**Val-Trp**

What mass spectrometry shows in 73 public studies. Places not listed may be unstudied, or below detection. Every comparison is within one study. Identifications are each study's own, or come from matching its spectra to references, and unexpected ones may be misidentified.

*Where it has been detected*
  feces (Homo sapiens) [7 studies]
  feces (Mus musculus) [7 studies]
  cecal contents (Mus musculus) [3 studies]
  colon contents (Mus musculus) [3 studies]
  feces (Rattus norvegicus) [3 studies]
  cecal contents (Gallus gallus) [2 studies]
  intestinal contents (Mus musculus) [2 studies]
  blood serum (Mus musculus) [2 studies]
  tumor-associated macrophages (Mus musculus) [2 studies]
  intestinal contents (Acrossocheilus fasciatus) [1 study]
  cultured cells (Alexandrium pacificum) [1 study]
  feces (Andrias davidianus) [1 study]
  hindgut (Apis mellifera) [1 study]
  whole plant (Arabidopsis thaliana) [1 study]
  fruiting body (Auricularia heimuer) [1 study]
  leaf (Avena sativa) [1 study]
  cultured cells (Bacillus siamensis) [1 study]
  jejunum (Bos grunniens) [1 study]
  jejunum (Bos grunniens with Escherichia coli) [1 study]
  jejunum (Bos grunniens with Escherichia coli with Pediococcus pentosaceus) [1 study]
  rumen fluid (Bos taurus) [1 study]
  jejunal contents (Bos taurus) [1 study]
  feces (Bos taurus) [1 study]
  leaf (Chimonobambusa quadrangularis) [1 study]
  intestinal contents (Cyprinus carpio) [1 study]
  bulbil (Dioscorea polystachya) [1 study]
  intestine (Eleutheronema tetradactylum) [1 study]
  biofilm (Enterococcus faecalis) [1 study]
  cultured cells (Escherichia coli) [1 study]
  jejunal contents (Gallus gallus) [1 study]
  cultured cells (Hannaella zeae) [1 study]
  vagina (Homo sapiens) [1 study]
  blood plasma (Homo sapiens) [1 study]
  HEK293 cells (Homo sapiens) [1 study]
  diabetic foot ulcer (Homo sapiens with Staphylococcus aureus) [1 study]
  saliva (Homo sapiens) [1 study]
  intestinal contents (Larimichthys crocea) [1 study]
  cultured cells (Microcystis aeruginosa) [1 study]
  cecal contents (Mus musculus with Clostridioides difficile) [1 study]
  colonic contents (Mus musculus) [1 study]
  root (Nicotiana tabacum) [1 study]
  feces (Ovis aries) [1 study]
  mycelium (Penicillium italicum) [1 study]
  cultured cells (Salmonella enterica) [1 study]
  sausage (Sus scrofa) [1 study]
  anther (Triticum aestivum with Fusarium graminearum) [1 study]

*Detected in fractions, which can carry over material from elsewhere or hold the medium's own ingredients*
  cell suspension culture, soluble fraction (Arabidopsis thaliana) [1 study]
  cultured cells, culture medium (Enterococcus faecium) [1 study]
  leaf, nanovesicles (Eruca vesicaria subsp. sativa) [1 study]
  cultured cells, culture medium (Gordonia sp. HAEJ-1) [1 study]
  cultured cells, culture medium (Leucobacter sp. HA-1 with Gordonia sp. HAEJ-1) [1 study]
  cultured cells, culture medium (Limosilactobacillus fermentum) [1 study]
  cultured cells, culture medium (Saccharomyces cerevisiae) [1 study]
  cultured cells, culture medium (Streptomyces sp. HU2014) [1 study]
  cultured cells, culture medium (Weissella confusa) [1 study]

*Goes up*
  anthers of Triticum aestivum plants at flowering | Fusarium graminearum co-culture 24 h vs 0 h | 3.4x (n=3)
  Salmonella enterica serovar Typhimurium CICC21484 cells grown in LB to exponential phase | sarafloxacin-resistant vs susceptible strain evolved from the same parent | 7.8x (n=6)
  feces of people taking metformin | high vs low responders to metformin | 6x (n=23)
  preservative-free low-temperature pork sausage in natural porcine casing | storage at 20 °C for 4 days vs day 0 | 1.8x (n=6)
  preservative-free low-temperature pork sausage in natural porcine casing | storage at 20 °C for 6 days vs day 0 | 4.1x (n=6)
  preservative-free low-temperature pork sausage in natural porcine casing | storage at 20 °C for 8 days vs day 0 | 7x (n=6)
  preservative-free low-temperature pork sausage in natural porcine casing | storage at 20 °C for 10 days vs day 0 | 10x (n=6)
  preservative-free low-temperature pork sausage in natural porcine casing | storage at 20 °C for 12 days vs day 0 | 11x (n=6)

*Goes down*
  bulbils of field-grown Tiegun yam (Dioscorea polystachya) | expansion stage (115 days) vs initiation stage (70 days) | 13x (n=6)
  cecal contents of mice | intestinal Muc2 knockout vs wild type, both with cerulein-induced acute pancreatitis | 2.5x (n=5)
  culture supernatant of Saccharomyces cerevisiae F23 vs culture supernatant of Weissella confusa AR1038 grown in YPDM, filter-sterilized | after vs before S. cerevisiae F23 cultivation in Weissella-conditioned medium | 29x (n=3)